Title: Leaf metabolites of Salix songarica from Wusu compared with Shihezi (negative-mode LC–MS)

Leaves of the willow Salix songarica were collected at two locations in Xinjiang, China, Wusu and Shihezi, and analysed by untargeted reversed-phase LC–MS in negative ionization mode. The comparison asks how leaf chemistry differs between the two geographical origins. Such site differences combine effects of climate, soil, local tree genotypes and possibly timing of collection.

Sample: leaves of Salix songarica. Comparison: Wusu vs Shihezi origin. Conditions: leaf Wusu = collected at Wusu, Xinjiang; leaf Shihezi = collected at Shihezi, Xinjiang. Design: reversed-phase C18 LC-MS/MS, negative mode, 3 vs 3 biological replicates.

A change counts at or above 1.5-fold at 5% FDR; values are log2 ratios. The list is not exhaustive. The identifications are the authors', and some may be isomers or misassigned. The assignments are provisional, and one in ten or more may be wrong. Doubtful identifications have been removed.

Of 59 compounds tested, 6 were higher and 4 lower in “leaf Wusu” than in “leaf Shihezi”.

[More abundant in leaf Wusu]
- Ornithine | +7.0, 3/3 agree
- Tremulacin | +2.6, 3/3 agree
- Phenylalanine | +2.3, 3/3 agree
- Tyrosine | +2.0, 3/3 agree
- Galacturonic acid | +1.9, 3/3 agree
- Sucrose | +1.4, 3/3 agree

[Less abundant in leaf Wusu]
- LPC 18:2 | -2.3, 3/3 agree
- LPE 18:2 | -2.2, 3/3 agree
- 2,4-Dihydroxybenzoic acid | -2.1, 3/3 agree
- LPC 18:3 | -1.9, 3/3 agree

Wusu leaves are richer in free amino acids, with ornithine showing the largest difference and phenylalanine and tyrosine also higher, together with the salicinoid tremulacin. Lysophospholipids such as LPC 18:2, LPE 18:2 and LPC 18:3 are lower at Wusu. Because only two sites were sampled, no single environmental or genetic cause can be assigned to these differences.